# Metabolites detected in commercial Chardonnay wines from Rio Grande do Sul, Brazil (positive-mode LC-MS)

Chardonnay white wines (Vitis vinifera) from the Campanha and Serra Gaúcha regions of Rio Grande do Sul, Brazil, were analysed without extraction by reverse-phase UHPLC–mass spectrometry in positive ionization mode. These commercial wines represent several Geographical Indications and vintages. Compounds were annotated against standards and spectral libraries.

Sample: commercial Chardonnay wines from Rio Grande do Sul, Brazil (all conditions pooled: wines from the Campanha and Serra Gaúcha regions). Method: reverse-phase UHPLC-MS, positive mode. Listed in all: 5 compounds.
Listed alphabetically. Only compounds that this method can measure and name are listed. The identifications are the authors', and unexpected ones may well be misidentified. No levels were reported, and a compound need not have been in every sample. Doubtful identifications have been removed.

- Adenine
- Arginine
- Indolelactic acid
- Phenylalanine
- Proline

Positive mode mainly captured nitrogen-containing compounds here. These are the amino acids proline, arginine and phenylalanine, together with adenine and indolelactic acid, a tryptophan-derived product that yeast metabolism can generate. Proline is typically a major amino acid in wine because yeast use little of it during fermentation.